## Isoamyl acetate

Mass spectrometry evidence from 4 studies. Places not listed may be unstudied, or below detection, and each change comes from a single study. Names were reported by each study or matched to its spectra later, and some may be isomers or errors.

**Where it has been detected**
wine (Vitis vinifera with Saccharomyces cerevisiae with Torulaspora delbrueckii with Lachancea thermotolerans with Pichia kluyveri with Metschnikowia pulcherrima with Starmerella bacillaris with Kazachstania aerobia)	1 study
wine (Vitis vinifera with Saccharomyces cerevisiae)	1 study
cheese (microbial community with Bos taurus)	1 study

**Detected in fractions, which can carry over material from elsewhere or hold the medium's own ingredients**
cultured cells, headspace volatiles (Klebsiella pneumoniae)	1 study

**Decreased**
model smear-ripened cheese made from pasteurized cow's milk with a defined yeast and bacterial community | Debaryomyces hansenii omitted vs complete community, day 31 | 3.3× (n=3, technical repeats)
model smear-ripened cheese made from pasteurized cow's milk with a defined yeast and bacterial community | ripening day 31 vs day 7, complete community | 2× (n=3, technical repeats)